# Glycerophosphoglycerol

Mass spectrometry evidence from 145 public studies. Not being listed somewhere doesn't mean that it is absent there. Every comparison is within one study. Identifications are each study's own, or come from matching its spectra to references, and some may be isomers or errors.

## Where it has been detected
- blood serum (Mus musculus)  9 studies
- feces (Homo sapiens)  7 studies
- liver (Mus musculus)  7 studies
- blood plasma (Homo sapiens)  6 studies
- feces (Mus musculus)  4 studies
- urine (Homo sapiens)  3 studies
- cecal contents (Mus musculus)  3 studies
- head (Drosophila melanogaster)  2 studies
- cecal contents (Gallus gallus)  2 studies
- HEK293 cells (Homo sapiens)  2 studies
- breast milk (Homo sapiens)  2 studies
- gastrocnemius muscle (Mus musculus)  2 studies
- blood plasma (Mus musculus)  2 studies
- quadriceps muscle (Mus musculus)  2 studies
- brain (Mus musculus)  2 studies
- grain (Oryza sativa)  2 studies
- cultured cells (Staphylococcus aureus)  2 studies
- leaf (Amaranthus caudatus)  1 study
- seed (Amaranthus caudatus)  1 study
- leaf (Amaranthus cruentus)  1 study
- seed (Amaranthus cruentus)  1 study
- leaf (Amaranthus hypochondriacus)  1 study
- seed (Amaranthus hypochondriacus)  1 study
- leaf (Arabidopsis thaliana)  1 study
- leaf (Arabidopsis thaliana with Pseudomonas syringae)  1 study
- root (Arabidopsis thaliana)  1 study
- mycelium (Aspergillus fumigatus)  1 study
- conidia (Aspergillus nidulans)  1 study
- leaf (Avena sativa)  1 study
- taproot (Beta vulgaris)  1 study
- liver (Bos grunniens)  1 study
- liver (Bos taurus)  1 study
- feces (Bos taurus)  1 study
- milk (Bos taurus)  1 study
- leaf (Camellia sinensis)  1 study
- rumen fluid (Capra hircus)  1 study
- liver (Capra hircus)  1 study
- antler tip mesenchyme (Cervus nippon)  1 study
- leaf (Chimonobambusa quadrangularis)  1 study
- cultured cells (Chlamydomonas reinhardtii)  1 study
- whole body (Drosophila melanogaster)  1 study
- hepatopancreas (Eriocheir sinensis)  1 study
- feces (Felis catus)  1 study
- intestinal contents (Gallus gallus)  1 study
- cecum (Gallus gallus)  1 study
- tuber (Gastrodia elata with Heyndrickxia coagulans)  1 study
- mycelium (Glomerella cingulata)  1 study
- liver (Homo sapiens)  1 study
- saliva (Homo sapiens)  1 study
- T47D cells (Homo sapiens)  1 study
- HAP1 cells (Homo sapiens)  1 study
- colorectal tumor (Homo sapiens)  1 study
- colostrum (Homo sapiens)  1 study
- HK-2 cells (Homo sapiens)  1 study
- AGS cells (Homo sapiens)  1 study
- colon (Homo sapiens)  1 study
- kidney (Homo sapiens)  1 study
- bronchial epithelial lining fluid (Homo sapiens)  1 study
- sputum (Homo sapiens)  1 study
- Ramos cells (Homo sapiens)  1 study
- B cells (Homo sapiens)  1 study
- B cells (Homo sapiens with Human gammaherpesvirus 4)  1 study
- blood serum (Homo sapiens)  1 study
- PC-3M cells (Homo sapiens)  1 study
- skin (Homo sapiens)  1 study
- patient-derived xenograft tumor (Homo sapiens with Mus musculus)  1 study
- breast tumor (Homo sapiens)  1 study
- meconium (Homo sapiens)  1 study
- leukocytes (Homo sapiens)  1 study
- HepaRG cells (Homo sapiens)  1 study
- blood plasma (Homo sapiens with Trypanosoma brucei)  1 study
- MCF-7 cells (Homo sapiens)  1 study
- MDA-MB-231 cells (Homo sapiens)  1 study
- glioblastoma xenograft (Homo sapiens with Mus musculus)  1 study
- H9 embryonic stem cells (Homo sapiens)  1 study
- pancreas (Homo sapiens)  1 study
- Panc 10.05 cells (Homo sapiens)  1 study
- leaf (Hordeum vulgare)  1 study
- ISE6 cells (Ixodes scapularis)  1 study
- ISE6 cells (Ixodes scapularis with Anaplasma phagocytophilum)  1 study
- ISE6 cells (Ixodes scapularis with Borrelia burgdorferi)  1 study
- ISE6 cells (Ixodes scapularis with Rickettsia buchneri)  1 study
- cultured cells (Klebsiella pneumoniae)  1 study
- shoot (Lotus burttii)  1 study
- shoot (Lotus corniculatus)  1 study
- shoot (Lotus creticus)  1 study
- shoot (Lotus filicaulis)  1 study
- shoot (Lotus japonicus)  1 study
- shoot (Lotus tenuis)  1 study
- forewing (Lycorma delicatula)  1 study
- seed (Medicago truncatula)  1 study
- colon contents (Mus musculus)  1 study
- tumor-associated macrophages (Mus musculus)  1 study
- oral squamous cell carcinoma (Mus musculus)  1 study
- heart left ventricle (Mus musculus)  1 study
- intestinal contents (Mus musculus)  1 study
- frontal lobe (Mus musculus)  1 study
- hippocampus (Mus musculus)  1 study
- colon (Mus musculus)  1 study
- MSIE cells (Mus musculus)  1 study
- intestine (Mus musculus)  1 study
- liver tumor (Mus musculus)  1 study
- lung (Mus musculus)  1 study
- NIH-3T3 cells (Mus musculus)  1 study
- lens (Mus musculus)  1 study
- lens fiber cells (Mus musculus)  1 study
- epididymal white adipose tissue (Mus musculus)  1 study
- skeletal muscle (Mus musculus)  1 study
- visceral white adipose tissue (Mus musculus)  1 study
- embryonic stem cells (Mus musculus)  1 study
- prostate (Mus musculus)  1 study
- placenta (Mus musculus)  1 study
- fetal serum (Mus musculus)  1 study
- cerebral cortex (Mus musculus)  1 study
- embryonic fibroblasts (Mus musculus)  1 study
- striatum (Mus musculus)  1 study
- heart (Mus musculus)  1 study
- mycelium (Penicillium italicum)  1 study
- leaf (Pisum sativum)  1 study
- cultured cells (Prochlorococcus marinus)  1 study
- cultured cells (Pseudomonas aeruginosa)  1 study
- cecal content (Rattus norvegicus)  1 study
- blood serum (Rattus norvegicus)  1 study
- esophagus (Rattus norvegicus)  1 study
- liver (Rattus norvegicus)  1 study
- trigeminal nucleus caudalis (Rattus norvegicus)  1 study
- cultured cells (Roseovarius nubinhibens)  1 study
- cultured cells (Saccharomyces cerevisiae)  1 study
- gill (Scapharca subcrenata)  1 study
- cultured cells (Streptococcus pneumoniae)  1 study
- blood serum (Sus scrofa)  1 study
- cervix (Sus scrofa)  1 study
- endometrium (Sus scrofa)  1 study
- colon contents (Sus scrofa)  1 study
- heart (Sus scrofa)  1 study
- cultured cells (Synechococcus sp.)  1 study
- semen (Tursiops truncatus)  1 study
- seminal plasma (Tursiops truncatus)  1 study
- leaf (Vitis vinifera)  1 study
- leaf (Zea mays)  1 study
- supragingival dental plaque (microbial community with Homo sapiens)  1 study
- rhizosphere soil (microbial community with Glycine max)  1 study

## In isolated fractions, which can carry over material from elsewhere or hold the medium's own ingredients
- cultured cells, culture medium (Enterococcus faecalis)  1 study
- Ect1/E6E7 cells, culture medium (Homo sapiens)  1 study
- Ect1/E6E7 cells, culture medium (Homo sapiens with Gardnerella vaginalis)  1 study
- Ect1/E6E7 cells, culture medium (Homo sapiens with Lactobacillus crispatus)  1 study
- End1/E6E7 cells, culture medium (Homo sapiens)  1 study
- End1/E6E7 cells, culture medium (Homo sapiens with Gardnerella vaginalis)  1 study
- End1/E6E7 cells, culture medium (Homo sapiens with Lactobacillus crispatus)  1 study
- VK2/E6E7 cells, culture medium (Homo sapiens)  1 study
- VK2/E6E7 cells, culture medium (Homo sapiens with Gardnerella vaginalis)  1 study
- VK2/E6E7 cells, culture medium (Homo sapiens with Lactobacillus crispatus)  1 study
- cultured cells, culture medium (Lactobacillus crispatus)  1 study
- MSIE cells, culture medium (Mus musculus)  1 study

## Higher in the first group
- high-fat diet vs control diet, both Hi-MYC [blood serum of 24-week-old FVB mice]: 2x (n=6)
- left-sided tubular adenocarcinoma vs matched normal colon [left colon tissue from colorectal cancer patients]: 1.8x (n=10)
- adapted citZ mutant vs initial transformant, both carrying pD4-19 [Staphylococcus aureus RN4220 cells grown 5 h in basic medium]: 2.3x (n=3)
- live G. vaginalis (24 h) vs untreated [culture supernatant of human Ect1/E6E7 ectocervical epithelial cells]: 2.6x (n=3)
- live L. crispatus (24 h) vs untreated [culture supernatant of human Ect1/E6E7 ectocervical epithelial cells]: 2x (n=3)
- live G. vaginalis (24 h) vs untreated [culture supernatant of human End1/E6E7 endocervical epithelial cells]: 1.8x (n=3)
- Borrelia burgdorferi infection (1 h) vs uninfected [Ixodes scapularis ISE6 embryonic cells]: 2.7x (n=4)
- PEG-6000 osmotic stress (48 h) vs before treatment [leaves of Zea mays B73 seedlings]: 3x (n=3)
- PEG-6000 osmotic stress (96 h) vs before treatment [leaves of Zea mays B73 seedlings]: 2.6x (n=3)
- esca scorched leaves vs healthy vines [leaves of field-grown Vitis vinifera 'Malvasia Fina' vines]: 2x (n=6)
- esca scorched vs chlorotic leaves [leaves of field-grown Vitis vinifera 'Malvasia Fina' vines]: 1.9x (n=6)
- 2-h nighttime restricted feeding vs ad libitum regular diet [liver of young male C57BL/6J mice]: 5x (n=5)
- early-stage lung adenocarcinoma tumour vs paired normal adjacent tissue [resected lung tissue from patients with early-stage lung adenocarcinoma]: 2x (n=65)
- yogurt (fermented) vs non-fermented milk [lyophilized dairy products made from cow's milk]: 1.6x (n=5)
- clenbuterol (5 days) vs regular water, both overnight fasted [quadriceps muscle of adult male C57BL/6NTac mice]: 1.8x (n=7)
- cultivar Hopi Red Dye vs Golden Giant [mature grains of Amaranthus cruentus]: 2.2x (n=3)
- NaCl up to 150 mM vs no added salt [shoots of Lotus burttii B303 plants]: 3.4x (n=6)
- NaCl up to 150 mM vs no added salt [shoots of Lotus corniculatus var. San Gabriel plants]: 2.2x (n=6)
- NaCl up to 150 mM vs no added salt [shoots of Lotus creticus plants]: 4.3x (n=6)
- NaCl up to 150 mM vs no added salt [shoots of Lotus japonicus MG20 plants]: 3.9x (n=6); this study has 2 more such comparisons
- gradual NaCl stress up to 150 mM vs control [shoots of Lotus burttii B303 plants]: 3.1x (n=6)
- gradual NaCl stress up to 150 mM vs control [shoots of Lotus corniculatus var. San Gabriel plants]: 2.9x (n=6)
- gradual NaCl stress up to 150 mM vs control [shoots of Lotus japonicus Gifu B-129 plants]: 2.6x (n=6)
- gradual NaCl stress up to 150 mM vs control [shoots of Lotus japonicus MG-20 plants]: 2.8x (n=6); this study has 2 more such comparisons
- gradual NaCl up to 150 mM vs no added salt [shoots of Lotus burttii B303 plants]: 2.1x (n=6)
- gradual NaCl up to 150 mM vs no added salt [shoots of Lotus corniculatus var. San Gabriel plants]: 2.2x (n=6)
- gradual NaCl up to 150 mM vs no added salt [shoots of Lotus japonicus Gifu B129 plants]: 1.8x (n=6)
- gradual NaCl up to 150 mM vs no added salt [shoots of Lotus japonicus MG-20 plants]: 2.2x (n=6); this study has 2 more such comparisons
- chronic venous ulcer edge vs unwounded skin [skin biopsies from the lower leg of older human adults]: 2x (n=9)
- live G. vaginalis vs untreated [culture supernatant of human THP-1 monocytic cells]: 1.8x (n=3)
- live G. vaginalis (24 h) vs untreated [culture supernatant of human VK2/E6E7 vaginal epithelial cells]: 1.6x (n=3)

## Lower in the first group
- calorie restriction (fasted overnight) vs ad libitum feeding (not fasted) [blood serum of 87-week-old female C57BL/6J mice]: 1.5x (n=8)
- Charles River (hyperparasitemia-susceptible) vs Jackson (resistant) vendor mice [cecal content of 7-week-old female C57BL/6 mice]: 2.3x (n=6)
- Envigo (hyperparasitemia-susceptible) vs Jackson (resistant) vendor mice [cecal content of 7-week-old female C57BL/6 mice]: 7.4x (n=6)
- DSS-induced colitis vs healthy control [colon tissue of male C57BL/6 mice]: 5.4x (n=6)
- manganese stress vs untreated [Streptococcus pneumoniae D39 cells grown in chemically defined medium]: 2.6x (n=6)
- antibiotic treatment vs untreated [feces of female C57BL/6J mice]: 2.4x (n=8)
- redeye mutant vs iso31 control [heads of mixed-sex adult Drosophila melanogaster on the iso31 background]: 1.9x (n=5)
- 48 h re-watering vs 96 h PEG-6000 osmotic stress [leaves of Zea mays B73 seedlings]: 2.2x (n=3)
- virulent Psm ES4326 vs mock infiltration (48 h), local leaves [infiltrated local rosette leaves of 4-5-week-old Arabidopsis thaliana Col-0 plants]: 3.3x (n=6)
- 2 mM butyrate (2 days) vs untreated [immortalized mouse small intestinal epithelial (MSIE) cells]: 1.7x (n=4)
- 6 months vs 0 months of storage at 2 °C, cultivar Yanshanzaofeng [kernels of Chinese chestnut (Castanea mollissima) nuts stored at 2 °C]: 2.3x (n=3)
- browning-resistant Yanshanzaofeng vs browning-susceptible Yanlong, after 6 months at 2 °C [kernels of Chinese chestnut (Castanea mollissima) nuts stored at 2 °C]: 2.5x (n=3)
- Hi-MYC vs wild type, both on control diet [dorsolateral prostate lobes of 24-week-old FVB mice]: 26x (n=6)
- Hi-MYC vs wild type, both on high-fat diet [dorsolateral prostate lobes of 24-week-old FVB mice]: 16x (n=6)
- oligomycin (1 µM overnight) vs untreated, wild type [human Ramos Burkitt lymphoma cells]: 2.2x (n=4)
- oligomycin (1 µM overnight) vs untreated, BCR knockout [human Ramos Burkitt lymphoma cells]: 1.8x (n=4)
- 120 d storage at 5 °C vs at harvest [taproots of greenhouse-grown sugarbeet (Beta vulgaris) plants]: 5.3x (n=6)
- 40 d storage at 12 °C vs at harvest [taproots of greenhouse-grown sugarbeet (Beta vulgaris) plants]: 2.6x (n=6)
- 120 d storage at 12 °C vs at harvest [taproots of greenhouse-grown sugarbeet (Beta vulgaris) plants]: 6.2x (n=6)